Water-soluble anionic metabolites in human small cell lung carcinoma (Lu-139) xenografts in mice

Lu-139 human small cell lung carcinoma cells were grown as subcutaneous tumours in immunodeficient NOG mice on a normal diet. Tumours were resected, washed and snap-frozen, and polar metabolites were measured by capillary electrophoresis–mass spectrometry in negative ion mode, which covers organic acids, sugar phosphates, nucleotides and redox cofactors. Xenograft tissue also contains mouse stroma and blood.

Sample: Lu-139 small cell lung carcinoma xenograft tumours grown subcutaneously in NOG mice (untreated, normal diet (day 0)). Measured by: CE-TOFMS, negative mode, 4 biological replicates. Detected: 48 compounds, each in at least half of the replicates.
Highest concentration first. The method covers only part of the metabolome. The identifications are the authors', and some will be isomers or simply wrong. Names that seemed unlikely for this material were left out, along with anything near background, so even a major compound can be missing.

  Lactic acid
  N-Acetylaspartic acid
  AMP
  ADP
  ATP
  UMP
  Malic acid
  UDP
  Citric acid
  Glycerol 3-phosphate
  GDP
  Succinic acid
  UTP
  3-Hydroxybutyric acid
  GMP
  GTP
  CDP
  CMP
  Pantothenic acid
  Fructose 1,6-bisphosphate
  CTP
  UDP-glucuronic acid
  IMP
  Sedoheptulose 7-phosphate
  Fumaric acid
  Adenylosuccinic acid
  Pyroglutamic acid
  Ribulose 5-phosphate
  2-Oxoglutaric acid
  3-Phosphoglyceric acid
  Glucose 6-phosphate
  NADP+
  2,3-Bisphosphoglyceric acid
  Coenzyme A
  Glucose 1-phosphate
  Carbamoylaspartic acid
  Isocitric acid
  6-Phosphogluconic acid
  2-Hydroxyglutaric acid
  NADPH
  NADH
  3-Methyl-2-oxobutanoic acid
  Dihydroxyacetone phosphate
  3-Hydroxy-3-methylglutaric acid
  2-Hydroxybutyric acid
  PRPP
  Fructose 6-phosphate
  Ribose 5-phosphate

Lactate leads the list, followed by N-acetylaspartate and adenine nucleotides, and glycolytic, pentose phosphate and TCA-cycle intermediates are well represented. AMP and ADP exceed ATP, which can reflect ATP breakdown during tissue handling. 2,3-Bisphosphoglycerate is largely an erythrocyte metabolite and partly reports blood in the tissue.